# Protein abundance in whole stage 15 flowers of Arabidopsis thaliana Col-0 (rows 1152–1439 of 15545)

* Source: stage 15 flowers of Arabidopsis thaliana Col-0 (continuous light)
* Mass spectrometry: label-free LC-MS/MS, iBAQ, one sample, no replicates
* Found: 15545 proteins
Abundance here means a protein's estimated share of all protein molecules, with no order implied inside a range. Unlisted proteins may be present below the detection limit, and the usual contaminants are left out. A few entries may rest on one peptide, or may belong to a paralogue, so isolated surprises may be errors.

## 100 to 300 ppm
Calcium-transporting ATPase 8, plasma membrane-type (ACA8) [Q9LF79]; Acyl carrier protein 4, chloroplastic (ACP4) [Q9SW21]; ACT domain-containing protein ACR12 (ACR12) [Q9LZ23]; Actin-4 (ACT4) [P53494]; Acyl-coenzyme A oxidase 3, peroxisomal (ACX3) [P0CZ23]; Actin-depolymerizing factor 7 (ADF7) [Q67ZM4]; Alpha-galactosidase 1 (AGAL1) [Q9FT97]; Alanine--tRNA ligase (ALATS) [P36428]; Aminoaldehyde dehydrogenase ALDH10A9, peroxisomal (ALDH10A9) [Q9STS1]; Acetolactate synthase, chloroplastic (ALS) [P17597]; THO complex subunit 4B (ALY2) [Q8L719]; NADPH-dependent alkenal/one oxidoreductase, chloroplastic (AOR) [Q9ZUC1]; Aminopeptidase P1 (APP1) [F4JQH3]; ATP sulfurylase 1, chloroplastic (APS1) [Q9LIK9]; ATP sulfurylase 2 (APS2) [Q43870]; ATP sulfurylase 4, chloroplastic (APS4) [Q9S7D8]; Adenine phosphoribosyltransferase 1, chloroplastic (APT1) [P31166]; L-arabinokinase (ARA1) [O23461]; Actin-related protein 4 (ARP4) [Q84M92]; Actin-related protein 7 (ARP7) [Q8L4Y5]; (thale cress) hypothetical protein (At1g01170) [AT1G01170]; AT1G03230; Berberine bridge enzyme-like 2 (At1g11770) [Q9SA99].
At1g12570 (At1g12570) [AT1G12570]; T10F20.8 protein (At1g18070) [AT1G18070]; AT1G20220; Peptidyl-prolyl cis-trans isomerase (At1g26550) [AT1G26550]; S-protein homolog (At1g28306) [AT1G28306]; Probable methyltransferase PMT24 (At1g29470) [Q6NPR7]; Nascent polypeptide-associated complex subunit alpha-like protein 5 (At1g33040) [Q8LGC6]; Inner membrane localized protein (At1g42960) [AT1G42960]; Putative DNA-binding protein At1g48610 (At1g48610) [Q94AD1]; Probable nucleoredoxin 1 (At1g60420) [O80763]; Beta-ketoacyl-[acyl-carrier-protein] synthase III, chloroplastic (At1g62640) [P49243]; Probable lactoylglutathione lyase, chloroplastic (At1g67280) [Q8W593]; Phenylalanine--tRNA ligase beta subunit, cytoplasmic (At1g72550) [Q9SGE9]; Uncharacterized protein At1g76010 (At1g76010) [AT1G76010]; At1g77670 (At1g77670) [AT1G77670]; NADH dehydrogenase [ubiquinone] 1 beta subcomplex subunit 7 (At2g02050) [Q9SKC9]; S-protein homolog (At2g04115) [AT2G04115]; Methylthioribose-1-phosphate isomerase (At2g05830) [Q9ZUG4]; Elongation factor 1-delta 2 (At2g18110) [Q9SI20]; At2g19000 (At2g19000) [AT2G19000]; (thale cress) hypothetical protein (At2g21620) [AT2G21620]; K Homology domain-containing protein (At2g25970) [AT2G25970]; Chaperonin CPN60-like 1, mitochondrial (At2g33210) [Q8L7B5].
NADH dehydrogenase [ubiquinone] 1 alpha subcomplex subunit 13-B (At2g33220) [O49313]; RRM domain-containing protein (At2g33410) [AT2G33410]; Expressed protein (At2g33845) [AT2G33845]; Apoptosis inhibitory protein 5 (API5) (At2g34040) [AT2G34040]; Signal peptidase complex subunit 2 (At2g39960) [P58684]; Endochitinase At2g43610 (At2g43610) [O22842]; 3-phosphoshikimate 1-carboxyvinyltransferase, chloroplastic (At2g45300) [P05466]; Desiccation-related protein At2g46140 (At2g46140) [O82355]; Invertase/pectin methylesterase inhibitor family protein (At2g47050) [AT2G47050]; Histidine--tRNA ligase, cytoplasmic (At3g02760) [F4IYF8]; Putative H/ACA ribonucleoprotein complex subunit 1-like protein 1 (At3g03920) [Q8VZT0]; soluble epoxide hydrolase (At3g05600) [AT3G05600]; AT3G07720; PGA3 (At3g07830) [AT3G07830]; Exopolygalacturonase clone GBGA483 (At3g07850) [P49063]; Uncharacterized protein At3g12050 (At3g12050) [AT3G12050]; Glucan endo-1,3-beta-glucosidase 4 (At3g13560) [Q94CD8]; Chaperonin CPN60-like 2, mitochondrial (At3g13860) [Q93ZM7]; AT3g15090/K15M2_24 (At3g15090) [AT3G15090]; Probable histone H2A.2 (At3g20670) [Q9LHQ5]; Cellulase (Glycosyl hydrolase family 5) protein (At3g26140) [AT3G26140]; Nicalin (At3g44330) [AT3G44330]; AT3G47800.
(thale cress) hypothetical protein (At3g48140) [AT3G48140]; Nascent polypeptide-associated complex subunit alpha-like protein 2 (At3g49470) [Q94JX9]; glucan endo-1,3-beta-D-glucosidase (At3g55430) [AT3G55430]; AT3G61820; Uncharacterized protein At3g62360 (At3g62360) [AT3G62360]; Uncharacterized protein At3g62530 (At3g62530) [AT3G62530]; Desiccation-like protein (At3g62730) [AT3G62730]; NADH dehydrogenase [ubiquinone] iron-sulfur protein 5-B (At3g62790) [Q9LZI6]; Isoleucine--tRNA ligase, cytoplasmic (At4g10320) [F4JLM5]; Uncharacterized protein At4g13200, chloroplastic (At4g13200) [Q8LDV3]; 3-hydroxyisobutyryl-CoA hydrolase-like protein 3, mitochondrial (At4g13360) [Q9T0K7]; Methionine--tRNA ligase, cytoplasmic (At4g13780) [Q9SVN5]; Acetylornithine deacetylase (At4g17830) [Q9C5C4]; Alkane hydroxylase MAH1-like (At4g39480) [AT4G39480]; At5g02050 (At5g02050) [AT5G02050]; Signal recognition particle receptor subunit beta (At5g05670) [AT5G05670]; Isoaspartyl peptidase/L-asparaginase 1 (At5g08100) [P50287]; H/ACA ribonucleoprotein complex subunit 2-like protein (At5g08180) [Q9LEY9]; NAD(P)-binding domain-containing protein (At5g10730) [AT5G10730]; Argininosuccinate lyase, chloroplastic (At5g10920) [Q9LEU8]; ER membrane protein complex subunit 1 (At5g11560) [AT5G11560]; Proline-tRNA ligase (DUF1680) (At5g12950) [AT5G12950]; Isocitrate dehydrogenase [NADP], chloroplastic/mitochondrial (At5g14590) [Q8LPJ5].
AT5G16660; (thale cress) hypothetical protein (At5g19140) [AT5G19140]; Probable mitochondrial saccharopine dehydrogenase-like oxidoreductase At5g39410 (At5g39410) [Q8LGI2]; AT5G41970; DUF3700 domain-containing protein (At5g43830) [AT5G43830]; Eukaryotic translation initiation factor 3 subunit D (At5g44320) [AT5G44320]; GDSL esterase/lipase At5g45670 (At5g45670) [Q9FK75]; Uncharacterized protein At5g51950 (At5g51950) [AT5G51950]; AT5G59613; AT5G65760; glucose-6-phosphate 1-epimerase (At5g66530) [AT5G66530]; Beta-adaptin-like protein B (BETAB-AD) [Q9SUS3]; Acid beta-fructofuranosidase 3, vacuolar (BFRUCT3) [Q43348]; Glucan endo-1,3-beta-glucosidase, acidic isoform (BG2) [P33157]; Beta-galactosidase 13 (BGAL13) [Q9SCU9]; Heat shock 70 kDa protein BIP1 (BIP1) [Q9LKR3]; Binding partner of ACD11 1 (BPA1) [Q9LFD5]; Protein BUNDLE SHEATH DEFECTIVE 2, chloroplastic (BSD2) [Q9SN73]; Acetyl-coenzyme A carboxylase carboxyl transferase subunit alpha, chloroplastic (CAC3) [Q9LD43]; Cinnamyl alcohol dehydrogenase 7 (CAD7) [Q02971]; Carbamoyl phosphate synthase arginine-specific large chain, chloroplastic (CARB) [Q42601]; Cathepsin B-like protease 2 (CATHB2) [Q93VC9]; H/ACA ribonucleoprotein complex subunit 4 (CBF5) [Q9LD90].
Cytosolic calcium-binding protein 1 (CCaP1) [Q9SXE9]; Endoglucanase 8 (CEL1) [Q9CAC1]; Chloroplast envelope quinone oxidoreductase homolog (CEQORH) [Q9SV68]; Magnesium protoporphyrin IX methyltransferase, chloroplastic (CHLM) [Q9SW18]; Chlorophyllase-1 (CLH1) [O22527]; RNA-binding protein CP31B, chloroplastic (CP31B) [Q9FGS0]; 10 kDa chaperonin 2, chloroplastic (CPN10-2) [O80504]; COP9 signalosome complex subunit 5a (CSN5A) [Q8LAZ7]; Cold shock protein 2 (CSP2) [Q41188]; Probable carboxylesterase 18 (CXE18) [Q9LT10]; Transmembrane emp24 domain-containing protein p24delta4 (CYB) [Q9FVU0]; Cyanate hydratase (CYN) [O22683]; Peptidyl-prolyl cis-trans isomerase CYP38, chloroplastic (CYP38) [Q9SSA5]; Trans-cinnamate 4-monooxygenase (CYP73A5) [P92994]; Cysteine proteinase inhibitor 5 (CYS5) [Q41916]; Cysteine proteinase inhibitor 6 (CYS6) [Q8H0X6]; Protein decapping 5 (DCP5) [Q9C658]; Protease Do-like 1, chloroplastic (DEGP1) [O22609]; DEK domain-containing chromatin-associated protein 3 (DEK3) [Q9SUA1]; Dihydroxy-acid dehydratase, chloroplastic (DHAD) [Q9LIR4]; Phospho-2-dehydro-3-deoxyheptonate aldolase 2, chloroplastic (DHS2) [Q00218]; Protein DJ-1 homolog D (DJ1D) [Q9M8R4]; Protein DMP2 (DMP2) [Q9LVF1].
Phragmoplastin DRP1A (DRP1A) [P42697]; Phragmoplastin DRP1C (DRP1C) [Q8LF21]; Dynamin-2B (DRP2B) [Q9LQ55]; Phosphoacetylglucosamine mutase (DRT101) [P57750]; Calcium-transporting ATPase 1, endoplasmic reticulum-type (ECA1) [P92939]; Eukaryotic translation initiation factor 6-2 (EIF6-2) [Q9M060]; Glutathione reductase, chloroplastic (EMB2360) [P42770]; Endonuclease 3 (ENDO3) [Q8LDW6]; ENH1 [AT5G17170]; Enolase 1, chloroplastic (ENO1) [Q9C9C4]; Early nodulin-like protein 13 (ENODL13) [Q8LC95]; Eukaryotic peptide chain release factor subunit 1-2 (ERF1-2) [Q9LPV8]; EMBRYO SURROUNDING FACTOR 1-like protein 9 (ESFL9) [A8MQY8]; GDSL esterase/lipase EXL6 (EXL6) [Q93X94]; Expansin-like A1 (EXLA1) [Q9LZT4]; Fumarylacetoacetase (FAH) [Q8RW90]; Flowering locus K homology domain (FLK) [Q9SR13]; Flavonol synthase/flavanone 3-hydroxylase (FLS1) [Q96330]; Superoxide dismutase [Fe] 1, chloroplastic (FSD1) [P21276]; Ferredoxin-thioredoxin reductase catalytic chain, chloroplastic (FTRC) [Q9SJ89]; Phytochrome-associated serine/threonine-protein phosphatase 3 (FYPP3) [Q9LHE7]; Glutamate decarboxylase 5 (GAD5) [Q9LSH2]; Glyceraldehyde-3-phosphate dehydrogenase GAPCP1, chloroplastic (GAPCP1) [Q9SAJ6].
Gibberellin-regulated protein 1 (GASA1) [P46689]; Glycerophosphodiester phosphodiesterase GDPDL3 (GDPDL3) [Q9SZ11]; Probable glutamyl endopeptidase, chloroplastic (GEP) [Q8VZF3]; Nitrogen regulatory protein P-II homolog (GLB1) [Q9ZST4]; Acyltransferase GLAUCE (GLC) [O80816]; Glycine dehydrogenase (decarboxylating) 2, mitochondrial (GLDP2) [O80988]; Glycolate oxidase 2 (GLO2) [Q9LRS0]; Probable glutathione peroxidase 2 (GPX2) [O04922]; Guanosine deaminase (GSDA) [Q94BU8]; Glutathione synthetase, chloroplastic (GSH2) [P46416]; Glutathione S-transferase U17 (GSTU17) [Q9FUS8]; Uroporphyrinogen decarboxylase 2, chloroplastic (HEME2) [O22886]; Hypersensitive-induced response protein 2 (HIR2) [Q9CAR7]; HMG-Y-related protein A (HMGA) [Q43386]; High mobility group B protein 5 (HMGB5) [O49597]; HON4 [AT3G18035]; Glyoxylate/hydroxypyruvate reductase A HPR2 (HPR2) [Q9CA90]; Heat shock factor-binding protein (HSBP) [Q8GW48]; Homoserine kinase (HSK) [Q8L7R2]; Heat shock protein 90-6, mitochondrial (HSP90-6) [F4JFN3]; Importin subunit alpha-1 (IMPA1) [Q96321]; Importin subunit alpha-2 (IMPA2) [F4JL11]; Inositol-3-phosphate synthase isozyme 1 (IPS1) [P42801].
4-hydroxy-3-methylbut-2-en-1-yl diphosphate synthase (ferredoxin), chloroplastic (ISPG) [F4K0E8]; 2-dehydro-3-deoxyphosphooctonate aldolase 1 (KDSA1) [Q9AV97]; Long chain acyl-CoA synthetase 8 (LACS8) [Q9SJD4]; Defensin-like protein 151 (LCR17) [Q9T0E3]; Defensin-like protein 149 (LCR5) [Q8S8H3]; Chlorophyll a-b binding protein CP29.3, chloroplastic (LHCB4.3) [Q9S7W1]; Leucine-rich repeat extensin-like protein 5 (LRX5) [Q9SN46]; Sm-like protein LSM2 (LSM2) [Q1H595]; Non-specific lipid-transfer protein 2 (LTP2) [Q9S7I3]; Methionine aminopeptidase 2B (MAP2B) [Q56Y85]; Malate dehydrogenase 2, cytoplasmic (MDH2) [P57106]; Protein MET1, chloroplastic (MET1) [Q94BS2]; Methionine S-methyltransferase (MMT1) [Q9LTB2]; Mitochondrial pyruvate carrier 4 (MPC4) [O49636]; Histone-binding protein MSI1 (MSI1) [O22467]; Peptide methionine sulfoxide reductase B2, chloroplastic (MSRB2) [Q9C5C8]; Cytochrome b (MT-CYB) [P42792]; NAD-dependent malic enzyme 1, mitochondrial (NAD-ME1) [Q9SIU0]; Sodium/calcium exchanger NCL (NCL) [Q8L636]; Cysteine desulfurase, mitochondrial (NIFS1) [O49543]; Nitrilase 3 (NIT3) [P46010]; Vesicle-fusing ATPase (NSF) [Q9M0Y8]; Dolichyl-diphosphooligosaccharide--protein glycosyltransferase subunit 1A (OST1A) [Q9SFX3].
Dolichyl-diphosphooligosaccharide--protein glycosyltransferase subunit 1B (OST1B) [Q9ZUA0]; Ornithine transcarbamylase, chloroplastic (OTC) [O50039]; Probable prolyl 4-hydroxylase 4 (P4H4) [Q8LAN3]; Proteasome subunit alpha type-6-A (PAA1) [O81146]; Pectin acetylesterase 11 (PAE11) [Q9FH82]; N-(5'-phosphoribosyl)anthranilate isomerase 1, chloroplastic (PAI1) [Q42440]; Plastid-lipid-associated protein 6, chloroplastic (PAP6) [Q9LW57]; PLASMODESMATA CALLOSE-BINDING PROTEIN 4 (PDCB4) [Q93V72]; Peroxidase 39 (PER39) [Q9SUT2]; Pyrophosphate--fructose 6-phosphate 1-phosphotransferase subunit alpha 1 (PFP-ALPHA1) [Q9SYP2]; Exopolygalacturonase clone GBGE184 (PGA3) [P49062]; D-3-phosphoglycerate dehydrogenase 2, chloroplastic (PGDH2) [O04130]; Glucose-6-phosphate isomerase, cytosolic (PGIC) [P34795]; Probable aquaporin PIP2-6 (PIP2-6) [Q9ZV07]; Phospholipase D alpha 2 (PLDALPHA2) [Q9SSQ9]; Phospholipase D delta (PLDDELTA) [Q9C5Y0]; Probable pectinesterase 49 (PME49) [Q9LY18]; Protochlorophyllide reductase B, chloroplastic (PORB) [P21218]; Protochlorophyllide reductase C, chloroplastic (PORC) [O48741]; Phosphoenolpyruvate carboxylase 1 (PPC1) [Q9MAH0]; Pyruvate, phosphate dikinase 1, chloroplastic (PPDK) [O23404]; Photosystem II repair protein PSB27-H1, chloroplastic (PSB27-1) [Q9LR64]; Protein-tyrosine-phosphatase PTP1 (PTP1) [O82656].
Vesicle-associated protein 1-1 (PVA11) [Q8VZ95]; Ras-related protein RABA1c (RABA1C) [Q9FK68]; Ubiquitin receptor RAD23c (RAD23C) [Q84L31]; Ran-binding protein 1 homolog a (RANBP1A) [Q9LMK7]; RAN GTPase-activating protein 1 (RANGAP1) [Q9LE82]; Glycine-rich RNA-binding protein 5, mitochondrial (RBG5) [Q9C909]; Red chlorophyll catabolite reductase, chloroplastic (RCCR) [Q8LDU4]; Protein RISC-INTERACTING CLEARING 3'-5' EXORIBONUCLEASE 1 (RICE1) [Q9SF21]; Large ribosomal subunit protein uL13c (RPL13) [Q9SYL9]; Large ribosomal subunit protein uL15c (RPL15) [P25873]; Large ribosomal subunit protein eL18y (RPL18B) [P42791]; Large ribosomal subunit protein bL21c (RPL21) [P51412]; Large ribosomal subunit protein bL27c (RPL27) [Q9FLN4]; Large ribosomal subunit protein eL33z (RPL35AB) [Q9FZH0]; Large ribosomal subunit protein uL5c (RPL5) [O04603]; 26S proteasome non-ATPase regulatory subunit 3 homolog A (RPN3A) [Q9LNU4]; Large ribosomal subunit protein P2v (RPP2E) [Q9LUK2]; Large ribosomal subunit protein P3z (RPP3A) [Q9SVZ6]; Small ribosomal subunit protein bS1c (RPS1) [Q93VC7]; 26S proteasome regulatory subunit 6A homolog A (RPT5A) [Q9SEI2]; Serine/arginine-rich splicing factor RSZ21 (RSZ21) [O81127]; Reticulon-like protein B3 (RTNLB3) [Q9SH59]; Reticulon-like protein B4 (RTNLB4) [Q9FFS0].
Glycine-rich RNA-binding protein RZ1A (RZ1A) [Q9LIN3]; SAP130A [AT3G55220]; Selenium-binding protein 1 (SBP1) [O23264]; Serine carboxypeptidase 24 (SCPL24) [Q9M099]; Serine carboxypeptidase-like 34 (SCPL34) [Q0WPR4]; Glycerol-3-phosphate dehydrogenase SDP6, mitochondrial (SDP6) [Q9SS48]; Protein transport protein SEC13 homolog A (SEC13A) [Q9SRI1]; Protein transport protein SEC23 F (SEC23F) [Q8VXX0]; Protein transport protein SEC24 A (SEC24A) [Q9SFU0]; Protein transport protein SEC31 homolog B (SEC31B) [Q8L611]; Serine hydroxymethyltransferase 3, chloroplastic (SHM3) [Q94JQ3]; Monocopper oxidase-like protein SKU5 (SKU5) [Q9SU40]; SMB [AT4G20440]; Spermine synthase (SPMS) [Q94BN2]; 3-isopropylmalate dehydratase small subunit 3 (SSU3) [Q9LYT7]; Putative myrosinase 3 (TGG3) [Q3E8E5]; Protein TIC 55, chloroplastic (TIC55) [Q9SK50]; Eukaryotic initiation factor 4A-2 (TIF4A-2) [P41377]; Mitochondrial import inner membrane translocase subunit TIM13 (TIM13) [Q9XH48]; Transmembrane 9 superfamily member 1 (TMN1) [Q940G0]; Protein TOPLESS (TPL) [Q94AI7]; Beta-myrcene/(E)-beta-ocimene synthase 2, chloroplastic (TPS24) [Q9LRZ6]; Ureidoglycolate hydrolase (UAH) [Q8VXY9].
Ubiquitin-conjugating enzyme E2 2 (UBC2) [P42745]; Ubiquitin C-terminal hydrolase 13 (UBP13) [Q84WU2]; Ubiquitin carboxyl-terminal hydrolase 6 (UBP6) [Q949Y0]; Ubiquitin-conjugating enzyme E2 variant 1D (UEV1D) [Q9SVD7]; Stress-response A/B barrel domain-containing protein UP3 (UP3) [Q9SIP1]; Uracil phosphoribosyltransferase, chloroplastic (UPP) [Q9M336]; Vesicle-associated membrane protein 721 (VAMP721) [Q9ZTW3]; 3-oxo-Delta(4,5)-steroid 5-beta-reductase (VEP1) [Q9STX2]; V-type proton ATPase subunit D (VHA-D) [Q9XGM1]; V-type proton ATPase subunit d2 (VHA-d2) [Q9LHA4]; Vacuolar-sorting receptor 4 (VSR4) [Q56ZQ3]; Acetylornithine aminotransferase, chloroplastic/mitochondrial (WIN1) [Q9M8M7].